Title: Untargeted metabolites in blood plasma from healthy adult controls (Homo sapiens), reverse-phase LC-MS/MS positive mode

Blood plasma was collected from healthy adults recruited at outpatient dermatology clinics. They served as age-, race- and sex-matched controls for patients with excoriation disorder, a psychocutaneous condition of compulsive skin picking. The controls had no diagnosis of excoriation disorder or other chronic skin disease. Polar metabolites were extracted with methanol and analysed by untargeted reverse-phase liquid chromatography–tandem mass spectrometry, with names assigned by spectral library matching.

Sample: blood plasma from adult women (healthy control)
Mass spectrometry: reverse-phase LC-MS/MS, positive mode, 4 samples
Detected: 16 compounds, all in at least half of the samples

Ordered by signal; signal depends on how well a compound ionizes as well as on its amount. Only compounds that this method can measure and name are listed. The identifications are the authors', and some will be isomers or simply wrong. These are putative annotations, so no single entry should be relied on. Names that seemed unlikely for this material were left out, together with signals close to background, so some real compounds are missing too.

Creatinine
Valine
Isoleucine
Tyrosine
Tryptophan
Methionine
Threonine
Hypoxanthine
Histidine
Uridine
Asparagine
Alanine
Serine
Inosine
Glycine
Proline

Creatinine, a breakdown product of muscle creatine that the kidneys clear, heads the list, followed by the branched-chain amino acids valine and isoleucine and the aromatic amino acids tyrosine and tryptophan. The purine catabolites hypoxanthine and inosine appear further down. Electrospray response differs widely between compounds, so they rank each metabolite's signal and not its concentration.